== Metabolites detected in mouse liver by negative-mode reverse-phase LC-MS across normal, high-fat and okara-supplemented diets ==

Livers were taken from male C57BL/6J mice after eight weeks on a normal diet, a high-fat diet, or a high-fat diet with 20% okara or steam-exploded okara. Okara is the fibre-rich residue left after soy milk and tofu production. Steam explosion breaks down its cell-wall matrix and raises its soluble dietary fibre content. Liver extracts were analysed by untargeted liquid chromatography–mass spectrometry in negative ion mode, and the page lists the compounds identified across all diets together.

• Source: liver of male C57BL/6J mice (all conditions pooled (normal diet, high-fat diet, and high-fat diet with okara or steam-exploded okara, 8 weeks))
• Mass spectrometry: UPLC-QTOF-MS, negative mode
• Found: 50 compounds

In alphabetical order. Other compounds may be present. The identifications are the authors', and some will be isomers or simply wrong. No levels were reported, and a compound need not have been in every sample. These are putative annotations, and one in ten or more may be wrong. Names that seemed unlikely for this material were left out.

• 4-Pyridoxic acid
• Adenosine
• Adenylosuccinic acid
• ADP-ribose
• AMP
• CDP-choline
• cis-Aconitic acid
• Coenzyme A
• Cytidine
• Deoxycytidine
• FAD
• FMN
• GDP-fucose
• Glucose
• Glutathione
• Glutathione disulfide
• Glyceraldehyde 3-phosphate
• Glycerol 3-phosphate
• GMP
• Guanosine
• Hypoxanthine
• Inosine
• LPC 16:0
• LPC 18:1
• LPC 18:2
• LPC 20:4
• LPE 16:0
• LPE 16:1
• LPE 18:0
• LPE 18:1
• LPE 18:2
• LPE 20:3
• LPI 18:2
• LPI 20:4
• Malic acid
• NAD+
• NADP+
• Ophthalmic acid
• Riboflavin
• Ribulose 5-phosphate
• S-Adenosylhomocysteine
• Taurine
• Tauroursodeoxycholic acid
• Tryptophan
• UDP-N-acetylglucosamine
• UDP-xylose
• UMP
• Uric acid
• Uridine
• Xanthosine

The identified compounds are mostly central hepatic metabolites: nucleotides and nucleosides from purine and pyrimidine turnover, redox cofactors such as NAD+, NADP+, FAD and FMN, and the glutathione pair with its analogue ophthalmic acid. Several lysophosphatidylcholines, lysophosphatidylethanolamines and lysophosphatidylinositols were also found, along with the taurine-conjugated bile acid tauroursodeoxycholic acid.